## Small molecules in mature yak milk (Bos grunniens) from Qinghai by HILIC LC-MS, negative ion mode

Yaks from Qinghai province were milked at least two weeks after calving. The milk was frozen, then extracted with cold organic solvent to remove proteins and some lipids. Polar metabolites were analysed by hydrophilic interaction chromatography coupled to high-resolution mass spectrometry in negative ion mode.

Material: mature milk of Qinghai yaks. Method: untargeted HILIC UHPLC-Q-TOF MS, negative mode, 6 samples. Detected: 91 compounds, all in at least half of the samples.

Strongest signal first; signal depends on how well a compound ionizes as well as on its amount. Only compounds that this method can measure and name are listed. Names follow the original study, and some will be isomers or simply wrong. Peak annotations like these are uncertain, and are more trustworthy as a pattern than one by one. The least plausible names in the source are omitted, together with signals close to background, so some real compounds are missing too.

  Citric acid
  Allantoin
  Uridine
  N-Acetylglucosamine 1-phosphate
  Oleic acid
  Malic acid
  Palmitic acid
  Glutamic acid
  Benzoic acid
  Galactose 1-phosphate
  Stearic acid
  Glycerophosphoethanolamine
  2-Hydroxyglutaric acid
  Orotic acid
  2-Oxoglutaric acid
  Taurine
  Uric acid
  Palmitoleic acid
  Gluconic acid
  4-Pyridoxic acid
  cis-Aconitic acid
  Glycerol 3-phosphate
  Pentadecanoic acid
  Dehydroascorbic acid
  PE 36:3
  GDP-fucose
  UDP-glucuronic acid
  Isoleucine
  PS 18:0_18:2
  PI 36:2
  LPE 18:1
  PI 16:0_18:1
  PE 36:2
  Galactose
  Adenine
  FA 20:1
  PC 36:3
  N-Acetylneuraminic acid
  Ketoleucine
  Phosphoethanolamine
  PE 36:4
  3'-Galactosyllactose
  Deoxycytidine
  PC 34:2
  Hydroxyphenyllactic acid
  Kynurenic acid
  PI 38:4
  3-Hydroxybutyric acid
  2-Hydroxybutyric acid
  PE 34:2
  Proline
  2-Hydroxyisocaproic acid
  Arachidic acid
  Disialyllactose
  Valine
  PC 36:4
  CMP-N-acetylneuraminic acid
  LPC 18:0
  Pseudouridine
  PS 16:0_18:1
  Carbamoylaspartic acid
  PC 34:3
  LPE 16:0
  Indoxyl sulfate
  PI 38:5
  Pyridoxal
  2-Phosphoglyceric acid
  PE 38:5
  Serine
  PE 34:1
  CMP
  Riboflavin
  Cholesterol sulfate
  PE 34:3
  Hypotaurine
  FA 13:0
  Dihydroxyacetone phosphate
  N-Acetylglutamic acid
  Deoxyinosine
  Ornithine
  Ascorbic acid
  PE P-16:0/20:4
  PC 32:2
  FA 24:1
  N2,N2-Dimethylguanosine
  Azelaic acid
  N-Acetylglucosamine
  3-Hydroxyoctanoic acid
  Isobutyrylglycine
  GMP
  PS 18:0_20:4

Citric acid, allantoin and uridine give the strongest signals, and fatty acids rank lower than in many other milks. Benzoic acid ranks fairly high. It can enter milk from the diet or from microbial breakdown of plant phenolics in the rumen.